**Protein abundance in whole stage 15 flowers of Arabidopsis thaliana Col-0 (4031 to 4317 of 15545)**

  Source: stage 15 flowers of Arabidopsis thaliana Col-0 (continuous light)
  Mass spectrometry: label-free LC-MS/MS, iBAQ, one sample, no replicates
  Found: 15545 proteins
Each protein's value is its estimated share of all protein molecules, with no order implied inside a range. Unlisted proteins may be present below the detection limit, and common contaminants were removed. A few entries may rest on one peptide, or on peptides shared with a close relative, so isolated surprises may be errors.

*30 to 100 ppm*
gene	protein id	protein name
At1g10850	AT1G10850	Receptor-kinase isolog
At1g22800	O80543	Putative methyltransferase At1g22800, mitochondrial
At2g02720	O64510	Probable pectate lyase 6
At2g03640	AT2G03640	At2g03640
At2g05790	AT2G05790	glucan endo-1,3-beta-D-glucosidase
At2g21590	Q9SIK1	Probable glucose-1-phosphate adenylyltransferase large subunit, chloroplastic
At2g37050	AT2G37050	Putative receptor-like protein kinase
AT3G56750	AT3G56750	
At4g27120	Q94C53	DDRGK domain-containing protein 1
AT5G47860	AT5G47860	
BSK2	Q9LS26	Serine/threonine-protein kinase BSK2
COG5	Q9C9V9	Conserved oligomeric Golgi complex subunit 5
FMOGS-OX5	A8MRX0	Flavin-containing monooxygenase FMO GS-OX5
LRR-RLK	C0LGN2	Probable leucine-rich repeat receptor-like serine/threonine-protein kinase At3g14840
MAEA	Q9M2V9	Protein MAEA homolog
MCM3	Q9FL33	DNA replication licensing factor MCM3
NIFU5	Q9C8J2	NifU-like protein 5, mitochondrial
OVA7	Q8RWT8	Serine--tRNA ligase, chloroplastic/mitochondrial
PEX11A	Q9FZF1	Peroxisomal membrane protein 11A
SPPA	Q9C9C0	Serine protease SPPA, chloroplastic
TAT	Q9LVY1	Tyrosine aminotransferase
TRE1	Q9SU50	Trehalase
TRS130	F4K0C4	Trafficking protein particle complex II-specific subunit 130 homolog
TYRAAT2	Q9LMR3	Arogenate dehydrogenase 2, chloroplastic
UGT79B2	Q9T080	UDP-glycosyltransferase 79B2
YAO	Q9M0V4	U3 snoRNP-associated protein-like YAO

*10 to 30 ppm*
symbol	accession	name
AAAS	Q8GWR1	Aladin
AAE1	F4HUK6	Butanoate--CoA ligase AAE1
AAE17	F4KBF3	Probable acyl-activating enzyme 17, peroxisomal
AAP19-1	Q8LEZ8	AP-1 complex subunit sigma-1
ABC1K1	Q8RWG1	Protein ACTIVITY OF BC1 COMPLEX KINASE 1, chloroplastic
ABC1K7	B9DGY1	Protein ACTIVITY OF BC1 COMPLEX KINASE 7, chloroplastic
ABCB27	Q0WML0	ABC transporter B family member 27
ABCB28	Q8LPQ6	ABC transporter B family member 28
ACCT1	Q9FIK7	Acetyl-CoA acetyltransferase 1
ADF5	Q9ZNT3	Actin-depolymerizing factor 5
AGD12	Q9FVJ3	ADP-ribosylation factor GTPase-activating protein AGD12
AHL	Q38945	3',5'-bisphosphate nucleotidase AHL
AKHSDH2	O81852	Bifunctional aspartokinase/homoserine dehydrogenase 2, chloroplastic
ALDH22A1	Q0WSF1	Aldehyde dehydrogenase 22A1
ALIS3	Q9SLK2	ALA-interacting subunit 3
APY1	Q9SQG2	Apyrase 1
ARO2	AT5G66200	
At1g02470	AT1G02470	Polyketide cyclase/dehydrase and lipid transport superfamily protein
At1g03900	Q681Q7	Uncharacterized protein At1g03900
At1g05270	AT1G05270	(thale cress) hypothetical protein
At1g06900	F4HNU6	Nardilysin-like
At1g07790	Q9LQQ4	Histone H2B.1
At1g10140	AT1G10140	At1g10140
At1g13730	AT1G13730	At1g13730
At1g14710	AT1G14710	(thale cress) hypothetical protein
At1g17220	Q9SHI1	Translation initiation factor IF-2, chloroplastic
At1g17620	AT1G17620	(thale cress) hypothetical protein
AT1G25260	AT1G25260	
At1g26300	AT1G26300	BSD domain-containing protein
At1g29380	AT1G29380	Carbohydrate-binding X8 domain superfamily protein
At1g31760	AT1G31760	DM2 domain-containing protein
At1g43560	Q8L7S9	Thioredoxin Y2, chloroplastic
At1g49140	Q9M9B4	NADH dehydrogenase [ubiquinone] 1 beta subcomplex subunit 10-A
At1g52270	AT1G52270	Uncharacterized protein F19K6.11
At1g52780	AT1G52780	RING-type E3 ubiquitin transferase
At1g54530	AT1G54530	EF-hand domain-containing protein
At1g55840	AT1G55840	At1g55840/F14J16_2
At1g62450	AT1G62450	Rho GDP-dissociation inhibitor 1
At1g64390	Q42059	Endoglucanase 6
At1g64430	AT1G64430	AT1G64430 protein
At1g65560	AT1G65560	Zinc-binding dehydrogenase family protein
At1g65985	AT1G65985	Uncharacterized protein At1g65985
At1g70540	AT1G70540	Uncharacterized protein At1g70540
At1g75560	AT1G75560	CCHC-type domain-containing protein
At2g22805	Q2V468	Putative defensin-like protein 189
At2g25355	AT2G25355	Ribosomal RNA-processing protein 40
At2g28440	AT2G28440	En/Spm-like transposon protein
At2g30880	AT2G30880	Uncharacterized protein At2g30880
AT2G34510	AT2G34510	
At2g37990	Q9SH88	Ribosome biogenesis regulatory protein homolog
At2g39750	O22285	Probable methyltransferase PMT11
At2g42230	AT2G42230	TBCC domain-containing protein 1
At2g42310	AT2G42310	Uncharacterized protein
At2g44230	AT2G44230	At2g44230/F4I1.4
At3g01800	AT3G01800	Ribosome-recycling factor, chloroplastic
At3g04620	AT3G04620	(thale cress) hypothetical protein
At3g05180	Q9MAA1	GDSL esterase/lipase At3g05180
At3g07140	AT3G07140	GPI transamidase component Gpi16 subunit family protein
At3g19240	AT3G19240	Dem protein
At3g19508	Q1G3M2	LYR motif-containing protein At3g19508
At3g20920	AT3G20920	Translocation protein SEC62
At3g22860	AT3G22860	Eukaryotic translation initiation factor 3 subunit C
At3g27200	AT3G27200	At3g27200
At3g29185	AT3G29185	Uncharacterized protein At3g29185
At3g30247	AT3G30247	ECA1 gametogenesis family protein (DUF784)
At3g44150	AT3G44150	Expp1 protein
At3g46750	AT3G46750	Low-temperature-induced protein
At3g51250	Q9SD22	Senescence/dehydration-associated protein At3g51250
At3g51980	AT3G51980	Nucleotide exchange factor Fes1 domain-containing protein
At3g53065	AT3G53065	SUEL-type lectin domain-containing protein
AT3G55190	AT3G55190	
At3g55605	AT3G55605	At3g55605
AT3G58110	AT3G58110	
At3g59845	AT3G59845	Zinc-binding dehydrogenase family protein
At3g59980	AT3G59980	(thale cress) hypothetical protein
At3g61490	AT3G61490	Pectin lyase-like superfamily protein
AT4G02720	AT4G02720	
At4g09620	AT4G09620	Uncharacterized protein At4g09620
At4g10280	AT4G10280	(thale cress) hypothetical protein
At4g13261	AT4G13261	Prolamin-like domain-containing protein
At4g15620	O23413	CASP-like protein 1E2
At4g18465	F4JRJ6	Probable pre-mRNA-splicing factor ATP-dependent RNA helicase DEAH9
At4g24805	AT4G24805	(thale cress) hypothetical protein
At4g26550	AT4G26550	Vesicle transport protein
At4g27640	AT4G27640	AT4G27640 protein
At4g27700	Q94A65	Rhodanese-like domain-containing protein 14, chloroplastic
At4g28480	AT4G28480	DNAJ heat shock family protein
At4g31460	AT4G31460	Large ribosomal subunit protein bL28m
At4g33540	AT4G33540	Metallo-beta-lactamase family protein
At4g33760	F4JJT9	Aspartate--tRNA ligase, chloroplastic/mitochondrial
At4g34480	Q9M069	Glucan endo-1,3-beta-glucosidase 7
At4g36440	AT4G36440	G-protein coupled receptor
At4g36960	AT4G36960	RRM domain-containing protein
At4g39820	AT4G39820	Uncharacterized protein At4g39820
At5g02280	AT5G02280	Trafficking protein particle complex subunit
AT5G08570	AT5G08570	
At5g09880	AT5G09880	Splicing factor-like protein
At5g11280	AT5G11280	(thale cress) hypothetical protein
AT5G16280	AT5G16280	
At5g18970	AT5G18970	(thale cress) hypothetical protein
At5g24840	Q8GXB7	tRNA (guanine-N(7)-)-methyltransferase
At5g27390	AT5G27390	PsbP C-terminal domain-containing protein
At5g38640	AT5G38640	Translation initiation factor eIF2B subunit delta
At5g38840	AT5G38840	FHA domain-containing protein
At5g41050	AT5G41050	(thale cress) hypothetical protein
At5g42470	AT5G42470	BRISC and BRCA1-A complex member 2
At5g44730	AT5G44730	(thale cress) hypothetical protein
At5g46620	AT5G46620	(thale cress) hypothetical protein
AT5G47590	AT5G47590	
At5g51030	AT5G51030	Short-chain dehydrogenase/reductase
AT5G51410	AT5G51410	
At5g53180	Q9FGL9	Polypyrimidine tract-binding protein homolog 2
AT5G54870	AT5G54870	
AT5G55210	AT5G55210	
At5g57950	AT5G57950	PDZ domain-containing protein
At5g58005	AT5G58005	Cytochrome c oxidase, subunit Vib family protein
At5g58800	Q9LUX9	Probable NAD(P)H dehydrogenase (quinone) FQR1-like 3
At5g61220	AT5G61220	(thale cress) hypothetical protein
At5g63440	Q8GWQ6	UPF0235 protein At5g63440
At5g65950	AT5G65950	Uncharacterized protein At5g65950
ATEXO70D2	AT1G54090	
ATG18A	Q93VB2	Autophagy-related protein 18a
ATG7	Q94CD5	Ubiquitin-like modifier-activating enzyme atg7
ATHB-9	O04292	Homeobox-leucine zipper protein ATHB-9
ATO	Q9FG01	Splicing factor SF3a60 homolog
AUX1	Q96247	Auxin transporter protein 1
B3GALT12	Q66GS2	Probable beta-1,3-galactosyltransferase 12
BAG1	Q9LIB3	BAG family molecular chaperone regulator 8, chloroplastic
BHLH80	Q9C8P8	Transcription factor bHLH80
BOLA2	Q9FIC3	Protein BOLA2
BON2	Q5S1W2	Protein BONZAI 2
CALS10	Q9SJM0	Callose synthase 10
CALS5	Q3B724	Callose synthase 5
CBSDUF1	Q67XQ0	DUF21 domain-containing protein At4g14240
CCD4	O49675	Probable carotenoid cleavage dioxygenase 4, chloroplastic
CHI	O24603	Endochitinase CHI
COG7	Q9FGN0	Conserved oligomeric Golgi complex subunit 7
CPK12	Q42396	Calcium-dependent protein kinase 12
CPN10-1	Q9M1C2	10 kDa chaperonin 1, chloroplastic
CSY3	Q9SJH7	Citrate synthase 3, peroxisomal
CURT1C	Q9M812	Protein CURVATURE THYLAKOID 1C, chloroplastic
CXE13	Q9SMM9	Probable carboxylesterase 13
CYP21-2	Q8L8W5	Peptidyl-prolyl cis-trans isomerase CYP21-2
D14	Q9SQR3	Strigolactone esterase D14
DDL	Q8W4D8	FHA domain-containing protein DDL
DEGP5	Q9SEL7	Protease Do-like 5, chloroplastic
DVR	Q1H537	Divinyl chlorophyllide a 8-vinyl-reductase, chloroplastic
EDD1	Q8L785	Glycine--tRNA ligase, chloroplastic/mitochondrial 2
EFTS	Q5XF75	Elongation factor Ts, mitochondrial
EGC2	Q9ZV52	EG45-like domain containing protein 2
emb1129	AT1G49400	
EPSIN2	Q67YI9	Clathrin interactor EPSIN 2
ERF1-3	P35614	Eukaryotic peptide chain release factor subunit 1-3
EXPA4	O48818	Expansin-A4
FEY	F4JJR8	Dehydrogenase/reductase SDR family member FEY
FLA15	Q9FT45	Fasciclin-like arabinogalactan protein 15
FYPP1	Q9SX52	Phytochrome-associated serine/threonine-protein phosphatase 1
GAT1	Q9SEU7	Thioredoxin M3, chloroplastic
GDPDL7	Q9LVN0	Glycerophosphodiester phosphodiesterase GDPDL7
GFA2	Q8GWW8	Chaperone protein dnaJ GFA2, mitochondrial
GLUTRBP	Q9LU39	Glutamyl-tRNA reductase-binding protein, chloroplastic
GTL1	Q9C882	Trihelix transcription factor GTL1
HOZ	Q8LDU1	Non-canonical heme oxygenase HOZ, chloroplastic
HSP90-4	O03986	Heat shock protein 90-4
IF3-4	Q94B52	Translation initiation factor IF3-4, chloroplastic
IPP2	Q42553	Isopentenyl-diphosphate Delta-isomerase II, chloroplastic
IRX12	O80434	Laccase-4
ISCA	Q9XIK3	Iron-sulfur assembly protein IscA, chloroplastic
KCS19	Q9LZ72	3-ketoacyl-CoA synthase 19
KIN13B	Q940Y8	Kinesin-like protein KIN-13B
KINB2	Q9SCY5	SNF1-related protein kinase regulatory subunit beta-2
KOC1	Q8RWX4	Protein KINASE OF THE OUTER CHLOROPLAST MEMBRANE 1
LAMP1	Q7Y228	Probable glutamate carboxypeptidase LAMP1
LCD	Q9M1R1	L-cysteine desulfhydrase
LOG8	Q84MC2	Cytokinin riboside 5'-monophosphate phosphoribohydrolase LOG8
LTPG12	Q9ZVC7	Non-specific lipid transfer protein GPI-anchored 12
MCM6	F4KAB8	DNA replication licensing factor MCM6
MCTP6	Q9SKA3	Multiple C2 domain and transmembrane region protein 6
MED9	Q8RWA2	Mediator of RNA polymerase II transcription subunit 9
MIND1	Q9MBA2	Septum site-determining protein minD homolog, chloroplastic
MitHPPK/DHPS	Q9SZV3	Folate synthesis bifunctional protein, mitochondrial
MKK1	Q94A06	Mitogen-activated protein kinase kinase 1
MNS2	Q8H116	Mannosyl-oligosaccharide 1,2-alpha-mannosidase MNS2
MOCS3	Q9ZNW0	Adenylyltransferase and sulfurtransferase MOCS3
MRF2	O80548	MA3 DOMAIN-CONTAINING TRANSLATION REGULATORY FACTOR 2
MRPL11	AT4G35490	
NAC052	Q9SQY0	NAC domain containing protein 52
ndhS	Q9T0A4	NAD(P)H-quinone oxidoreductase subunit S, chloroplastic
NFS2	Q93WX6	Cysteine desulfurase 1, chloroplastic
NPF1.2	Q9M817	Protein NRT1/ PTR FAMILY 1.2
NPSN13	Q9LRP1	Novel plant SNARE 13
NRPB9A	Q6NLH0	DNA-directed RNA polymerases II, IV and V subunit 9A
NRPD4	Q6DBA5	DNA-directed RNA polymerases IV and V subunit 4
NSP2	O49326	Thiohydroximate-O-sulfate sulfur/sulfate-lyase (nitrile-forming) NSP2
OHP2	Q9FEC1	Light-harvesting complex-like protein OHP2, chloroplastic
ORRM2	Q9FIU6	Organelle RRM domain-containing protein 2, mitochondrial
P23-2	Q6ID70	Co-chaperone protein p23-2
P4H1	Q9ZW86	Prolyl 4-hydroxylase 1
PAE5	Q9SR22	Pectin acetylesterase 5
PAP18	Q9LJU7	Purple acid phosphatase 18
PAP25	O23244	Purple acid phosphatase 25
PATL6	Q9SCU1	Patellin-6
PCMP-H66	Q9ZQE5	Pentatricopeptide repeat-containing protein At2g15690, mitochondrial
PER28	Q9SS67	Peroxidase 28
PFK6	Q9M076	ATP-dependent 6-phosphofructokinase 6
PHOT2	P93025	Phototropin-2
PHYB	P14713	Phytochrome B
PMEI12	Q9FJR5	Pectinesterase inhibitor 12
PP16-1	Q9M2T2	16 kDa phloem protein 1
PP7	Q9FN02	Serine/threonine-protein phosphatase 7
PRFB1	Q9LVY0	Peptide chain release factor PrfB1, chloroplastic
PRP4	Q9T0I5	Proline-rich protein 4
PUX1	Q9LK22	Plant UBX domain-containing protein 1
PUX3	Q9SUG6	Plant UBX domain-containing protein 3
PVA41	Q1ECE0	Vesicle-associated protein 4-1
RABD1	Q9ZRE2	Ras-related protein RABD1
RABD2A	P28188	Ras-related protein RABD2a
RABE1D	Q9LZD4	Ras-related protein RABE1d
RALFL25	Q9LSG0	Protein RALF-like 25
REC1	F4HS99	Protein REDUCED CHLOROPLAST COVERAGE 1
REC2	F4JKH6	Protein REDUCED CHLOROPLAST COVERAGE 2
RECA	Q39199	DNA repair protein recA homolog 1, chloroplastic
RFC1	Q9C587	Replication factor C subunit 1
RH12	Q9M2E0	DEAD-box ATP-dependent RNA helicase 12
RH14	Q8H136	DEAD-box ATP-dependent RNA helicase 14
RLPH2	Q9SR62	Tyrosine-protein phosphatase RLPH2
RPI1	Q9C998	Probable ribose-5-phosphate isomerase 1
RPL10A	Q93VT9	Large ribosomal subunit protein uL16z
SAT5	Q42538	Serine acetyltransferase 5
SEC10a	X5JA13	Exocyst complex component SEC10a
SEC15B	F4JHH5	Exocyst complex component SEC15B
SEH1	Q93VR9	Protein SEH1
SGS3	Q9LDX1	Protein SUPPRESSOR OF GENE SILENCING 3
SH3P3	Q8L7W0	SH3 domain-containing protein 3
SIRB	Q84JH7	Sirohydrochlorin ferrochelatase, chloroplastic
SNAP33	Q9S7P9	SNAP25 homologous protein SNAP33
SOQ1	Q8VZ10	Protein SUPPRESSOR OF QUENCHING 1, chloroplastic
SQS1	P53799	Squalene synthase 1
SR30	Q9XFR5	Serine/arginine-rich splicing factor SR30
STP13	Q94AZ2	Sugar transport protein 13
STY17	Q8RWL6	Serine/threonine-protein kinase STY17
TATB	Q9XH75	Sec-independent protein translocase protein TATB, chloroplastic
TED6	Q8LBX7	Protein TRACHEARY ELEMENT DIFFERENTIATION-RELATED 6
TET6	Q9C7C1	Tetraspanin-6
TFCE	Q8GRL7	Tubulin-folding cofactor E
TFIIS	Q9ZVH8	Transcription elongation factor TFIIS
TH1	Q5M731	Thiamine biosynthetic bifunctional enzyme TH1, chloroplastic
TIC32	A2RVM0	Short-chain dehydrogenase TIC 32, chloroplastic
TRPA1	O22765	Tryptophan synthase alpha chain
TRS120	Q9FY61	Trafficking protein particle complex II-specific subunit 120 homolog
UBC3	P42746	Ubiquitin-conjugating enzyme E2 3
UGE5	Q9SN58	UDP-glucose 4-epimerase 5
URH1	Q9SJM7	Uridine nucleosidase 1
VIP1	Q9MA75	Transcription factor VIP1
VPS18	F4IDS7	Vacuolar sorting protein 18
VPS51	Q0WQ75	Vacuolar protein sorting-associated protein 51 homolog
WLIN2A	O04193	LIM domain-containing protein WLIM2a
XRN3	Q9FQ03	5'-3' exoribonuclease 3
YBEY	Q8L5Z4	Endoribonuclease YBEY, chloroplastic
ycf3	P61843	Photosystem I assembly protein Ycf3
ZEU1	Q0WW55	Thymidylate kinase